# Polar metabolites in cultured porcine immature Sertoli cells (positive-ion LC-MS)

Sertoli cells support germ cell development in the testis, and in young animals they are still immature. Untreated immature Sertoli cells from pigs were cultured, and equal numbers of cells were extracted with cold acetonitrile, methanol and water. The extracts were analysed by reverse-phase liquid chromatography–mass spectrometry in positive-ion mode. These cells were the untreated controls in a study of melatonin.

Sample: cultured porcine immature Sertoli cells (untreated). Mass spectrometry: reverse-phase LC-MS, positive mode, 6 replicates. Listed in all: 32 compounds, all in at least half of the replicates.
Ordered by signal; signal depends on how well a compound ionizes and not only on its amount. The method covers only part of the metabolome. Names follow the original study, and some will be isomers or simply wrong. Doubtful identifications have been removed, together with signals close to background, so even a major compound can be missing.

rank	molecule
1	AMP
2	Carnitine
3	Glutathione
4	Glycerophosphocholine
5	GMP
6	Betaine
7	Tyrosine
8	N1-Acetylspermidine
9	Threonine
10	CMP
11	Histidine
12	Sphingosine
13	ADMA
14	Cystine
15	UMP
16	Adenosine
17	Inosine
18	Proline
19	5'-Methylthioadenosine
20	LPC 16:0
21	Sphinganine
22	CAR 3:0
23	Guanosine
24	Hypotaurine
25	S-Adenosylhomocysteine
26	Methionine sulfoxide
27	CDP-choline
28	Cys-Gly
29	Gly-Leu
30	CAR 16:0
31	CAR 4:0
32	Spermidine

The strongest signals come from AMP, carnitine, glutathione and glycerophosphocholine, which together point to energy metabolism, fatty-acid transport, redox buffering and membrane phospholipid turnover. Several acylcarnitines, polyamines (N1-acetylspermidine and spermidine) and sphingoid bases (sphingosine and sphinganine) are also detected. Intensities reflect ionization as well as amount, so they are not comparable between different metabolites.